Title: Metabolites detected in liver of large triploid rainbow trout (Oncorhynchus mykiss) by positive-mode LC-MS

Large (about 2–3 kg) female triploid rainbow trout were sampled from a reservoir farm in Qinghai, China, at the end of February, May, August and November, covering the annual range of water temperature. Because triploid fish are sterile, they are favoured in aquaculture for growth to large size. Liver extracts were analysed by untargeted liquid chromatography–mass spectrometry in positive ion mode, and the compounds named across all samples together are listed here.

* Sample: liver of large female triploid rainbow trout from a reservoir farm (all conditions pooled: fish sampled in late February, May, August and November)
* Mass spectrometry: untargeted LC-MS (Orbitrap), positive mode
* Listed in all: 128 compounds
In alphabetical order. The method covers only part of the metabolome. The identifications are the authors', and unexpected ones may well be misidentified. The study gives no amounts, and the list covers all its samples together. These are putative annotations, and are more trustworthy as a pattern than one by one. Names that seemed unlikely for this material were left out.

* 1-Methyladenosine
* 11,14,17-Eicosatrienoic acid
* 2-Aminoadipic acid
* 2-Methylbutyrylcarnitine
* 3-Hydroxy-3-methylglutaric acid
* 3-Methylhistidine
* 4-Guanidinobutanoic acid
* 4-Pyridoxic acid
* 5'-Methylthioadenosine
* 5-Hydroxylysine
* 6-Phosphogluconic acid
* Acetoacetic acid
* Adenine
* Adenosine
* ADP
* Ala-Ala
* Ala-Gln
* Ala-Ile
* Ala-Lys
* Ala-Pro
* Ala-Trp
* Ala-Tyr
* Ala-Val
* Anserine
* Arginine
* Asparagine
* Astaxanthin
* Betaine
* Bilirubin
* Biliverdin
* cAMP
* Carnitine
* Carnosine
* CDP-choline
* Choline
* Citrulline
* CMP
* Cortisol
* Creatine
* Creatinine
* Cys-Gly
* Cystathionine
* Cysteine
* Cysteine-glutathione disulfide
* Cystine
* Cytidine
* dCMP
* Deoxyadenosine
* Deoxyuridine
* Dephospho-CoA
* Dihomo-gamma-linolenic acid
* dUMP
* Fructose 6-phosphate
* gamma-Glu-Cys
* gamma-Glu-Gln
* gamma-Glu-Glu
* gamma-Glu-Leu
* gamma-Glu-Met
* gamma-Glu-Tyr
* Glu-Thr
* Glutamic acid
* Glutamine
* Glutathione
* Glutathione disulfide
* Gly-Leu
* Gly-Phe
* Gly-Pro
* Gly-Tyr
* Gly-Val
* Glycerol 3-phosphate
* Glycerophosphocholine
* GMP
* Gondoic acid
* Guanine
* Histidine
* Hydroxyproline
* Hypotaurine
* Hypoxanthine
* IMP
* Inosine
* Kynurenic acid
* Kynurenine
* Leu-Ala
* Leu-Pro
* Lysine
* Methionine
* Methionine sulfoxide
* N-Acetylglucosamine
* N6,N6,N6-Trimethyllysine
* N6-Acetyllysine
* NAD+
* Nicotinamide
* Ornithine
* Palmitoleic acid
* Palmitoylethanolamide
* Pantothenic acid
* Phe-Pro
* Phenylalanine
* Phosphocholine
* Phosphoserine
* Pro-Hyp
* Pro-Leu
* Proline
* Pyridoxal 5'-phosphate
* Pyridoxamine
* Pyroglutamic acid
* Retinol
* Riboflavin
* S-Adenosylmethionine
* Serine
* Spermine
* Sphinganine
* Sphingosine
* Stearoyl ethanolamide
* Taurine
* Taurocholic acid
* Thiamine
* Thiamine monophosphate
* Thr-Leu
* Threonine
* Thymidine
* Tryptophan
* Tyrosine
* Uracil
* Val-Phe
* Val-Pro
* Valine
* Xanthurenic acid

Many entries are small peptides, including the glutathione system (glutathione, its disulfide, cysteinylglycine and several gamma-glutamyl dipeptides) and the histidine dipeptides carnosine and anserine. Amino acids, carnitine and a short-chain acylcarnitine, B-vitamin forms (thiamine, riboflavin, pyridoxal 5'-phosphate) and polyamine-related compounds such as spermine and 5'-methylthioadenosine are also present. Astaxanthin is a carotenoid pigment normally supplied in salmonid feed, so its presence most likely reflects diet.